== Metabolites detected in Staphylococcus aureus ATCC 29213 cells by negative-mode reverse-phase LC-MS ==

Cold 80% methanol extracts of Staphylococcus aureus ATCC 29213 were surveyed by untargeted LC-MS/MS. The extracts came from the parent strain and from a stable small-colony variant selected with ciprofloxacin, a fluoroquinolone that inhibits DNA gyrase and topoisomerase IV. The variant carries mutations in tal (transaldolase, pentose phosphate pathway) and relA (the (p)ppGpp synthetase behind the stringent response). This page lists compounds identified across both strains in negative ion mode.

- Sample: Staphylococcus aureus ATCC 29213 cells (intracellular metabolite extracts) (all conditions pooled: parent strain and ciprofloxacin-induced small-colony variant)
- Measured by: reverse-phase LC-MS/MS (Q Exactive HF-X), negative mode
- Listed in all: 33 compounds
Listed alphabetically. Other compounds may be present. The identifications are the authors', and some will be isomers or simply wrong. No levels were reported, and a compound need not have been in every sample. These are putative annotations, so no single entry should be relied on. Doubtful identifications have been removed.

- 2-Deoxyribose 5-phosphate
- 2-Hydroxy-3-methylbutyric acid
- 2-Isopropylmalic acid
- 2-Methylbutyric acid
- 4-Hydroxyphenyllactic acid
- ADP
- ADP-ribose
- AMP
- cis-Aconitic acid
- Citramalic acid
- Citrulline
- CMP
- Cystathionine
- Dephospho-CoA
- Fumaric acid
- Glycerol 3-phosphate
- GMP
- Guanosine
- Mannitol 1-phosphate
- NAD+
- NADH
- Palmitic acid
- Phenyllactic acid
- Pyridoxal 5'-phosphate
- Pyrophosphate
- Riboflavin
- Serine
- Stearic acid
- Thymidine
- Tryptophan
- UMP
- Uridine
- Xanthosine

Many of the names are nucleotides and energy cofactors, including AMP, ADP, NAD+, NADH and dephospho-CoA, along with TCA cycle intermediates such as fumarate and cis-aconitate. 2-Isopropylmalate and citramalate belong to the branched-chain amino acid pathways, and mannitol 1-phosphate fits the mannitol uptake system that staphylococci use.